**Nicotinamide riboside versus vehicle: metabolites in medium conditioned by human primary fibroblasts**

Healthy-donor human primary fibroblasts were given 1 mM nicotinamide riboside or vehicle for 24 h, and the spent medium was analysed with a targeted reversed-phase LC-MS/MS panel in positive ion mode. Nicotinamide riboside is an NAD+ precursor that cells phosphorylate to nicotinamide mononucleotide and then convert to NAD+. It can also be split into nicotinamide and ribose, inside cells or in the medium.

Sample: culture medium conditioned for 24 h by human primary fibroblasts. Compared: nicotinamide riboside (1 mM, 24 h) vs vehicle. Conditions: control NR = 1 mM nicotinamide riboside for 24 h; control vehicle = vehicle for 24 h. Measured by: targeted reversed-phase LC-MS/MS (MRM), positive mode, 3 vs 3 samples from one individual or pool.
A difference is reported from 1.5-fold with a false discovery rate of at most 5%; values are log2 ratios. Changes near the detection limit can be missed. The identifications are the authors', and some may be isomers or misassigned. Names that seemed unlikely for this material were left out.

Of 171 compounds compared, 3 were higher and none lower in “control NR” than in “control vehicle”.

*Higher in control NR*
molecule	log2 fold change	replicates agreeing	q
Nicotinic acid	+2.9	3/3	0.0002
Hypoxanthine	+1.8	3/3	0.001
Nicotinamide	+1.6	3/3	0.001

Nicotinic acid and nicotinamide both rise in the medium of treated cells, in line with increased NAD+ turnover. Some of the extra nicotinamide may come from breakdown of the supplied riboside rather than from cellular metabolism. Hypoxanthine also rises. The three replicates per group are repeat cultures of one donor's cells.